Title: TG 10:0_16:0_18:2

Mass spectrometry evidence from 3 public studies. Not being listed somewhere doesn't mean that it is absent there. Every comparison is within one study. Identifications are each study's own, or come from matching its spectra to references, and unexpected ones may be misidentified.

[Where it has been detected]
breast milk (Homo sapiens)	1 study
liver (Mus musculus)	1 study
milk (Mus musculus)	1 study

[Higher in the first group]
hepatocyte PGC-1α4 overexpression vs Alb-Cre control, females on MASLD diet [liver of female mice fed a high-fat, high-fructose, cholesterol-rich diet]: 1.8-fold (n=10)
hepatocyte PGC-1α4 overexpression vs Alb-Cre control, males on MASLD diet [liver of male mice fed a high-fat, high-fructose, cholesterol-rich diet]: 1.6-fold (n=11)